Thr-Asp

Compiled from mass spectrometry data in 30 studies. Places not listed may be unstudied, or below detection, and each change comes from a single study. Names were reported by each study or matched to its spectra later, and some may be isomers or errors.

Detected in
* cecal contents (Gallus gallus): 2 studies
* feces (Homo sapiens): 2 studies
* feces (Mus musculus): 2 studies
* intestinal contents (Acrossocheilus fasciatus): 1 study
* salivary gland (Aedes aegypti): 1 study
* fruiting body (Auricularia heimuer): 1 study
* cultured cells (Bacillus siamensis): 1 study
* midgut (Bombyx mori): 1 study
* hindgut (Cyprinus carpio): 1 study
* hindgut (Cyprinus carpio with Aeromonas hydrophila): 1 study
* intestinal contents (Cyprinus carpio): 1 study
* colorectum (Homo sapiens): 1 study
* blood serum (Mus musculus): 1 study
* tumor-associated macrophages (Mus musculus): 1 study
* heart left ventricle (Mus musculus): 1 study
* cecal contents (Mus musculus): 1 study
* hepatocellular carcinoma (Mus musculus): 1 study
* colon contents (Mus musculus): 1 study
* colon (Mus musculus): 1 study
* blood plasma (Mus musculus): 1 study
* intestinal contents (Mus musculus): 1 study
* intestinal contents (Mus musculus with Escherichia coli): 1 study
* bone marrow-derived macrophages (Mus musculus): 1 study
* intestine (Seriola dumerili): 1 study
* intestinal contents (Siniperca chuatsi): 1 study
* sausage (Sus scrofa): 1 study

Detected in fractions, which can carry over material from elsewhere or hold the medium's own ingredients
* cell suspension culture, soluble fraction (Arabidopsis thaliana): 1 study
* cultured cells, culture medium (Enterococcus faecium): 1 study

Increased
* Sphingomonas paucimobilis-conditioned vs uninoculated LB medium, in LB broth culture supernatant for Sphingomonas paucimobilis: 1.5x (n=3)
* storage at 20 °C for 8 days vs day 0, in preservative-free low-temperature pork sausage in natural porcine casing: 1.6x (n=6)
* storage at 20 °C for 10 days vs day 0, in preservative-free low-temperature pork sausage in natural porcine casing: 2.2x (n=6)
* storage at 20 °C for 12 days vs day 0, in preservative-free low-temperature pork sausage in natural porcine casing: 3.6x (n=6)